Title: Polar metabolites in LPS-stimulated mouse macrophages (HILIC, positive ion mode)

Mouse macrophages were held in control medium for 24 hours and then exposed to lipopolysaccharide (LPS) for another 24 hours. LPS activates macrophages through Toll-like receptor 4. They were the reference group in a study of how TGF-β alters glycolysis and inflammation in these cells. Polar extracts were analysed by hydrophilic-interaction chromatography with positive-mode mass spectrometry.

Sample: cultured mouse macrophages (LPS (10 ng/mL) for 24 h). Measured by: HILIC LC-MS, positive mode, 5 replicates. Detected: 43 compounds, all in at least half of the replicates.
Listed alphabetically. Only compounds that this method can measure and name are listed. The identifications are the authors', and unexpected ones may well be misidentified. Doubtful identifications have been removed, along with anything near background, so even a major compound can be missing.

5'-Methylthioadenosine
Adenosine
Adenylosuccinic acid
ADMA
Argininosuccinic acid
Aspartic acid
CAR 2:0
CAR 3:0
CAR 4:0
Carnitine
CDP-choline
CDP-ethanolamine
Cer 18:1;O2/16:0
Choline
CMP
CMP-N-acetylneuraminic acid
CMP-N-glycoloylneuraminic acid
Cystine
Dephospho-CoA
Glutamine
Glutathione
Histidine
Hypotaurine
Methionine
N-Acetylglucosamine
N-Acetylglucosamine 6-phosphate
N-Glycolylneuraminic acid
N1-Acetylspermidine
N6,N6,N6-Trimethyllysine
Pantothenic acid
PC 18:1_18:1
PE 16:1_18:1
Putrescine
Ribose 5-phosphate
S-Adenosylmethionine
Serine
SM 34:1;O2
Thiamine
Tryptophan
Tyrosine
UDP
UDP-glucose
UTP

Both CMP-N-acetylneuraminic acid and CMP-N-glycolylneuraminic acid appear, the activated donors of the two sialic acids. Mouse cells, unlike human ones, can make N-glycolylneuraminic acid. The list also holds short-chain acylcarnitines, choline and ethanolamine CDP-intermediates of phospholipid synthesis, S-adenosylmethionine with 5'-methylthioadenosine, and polyamine metabolites.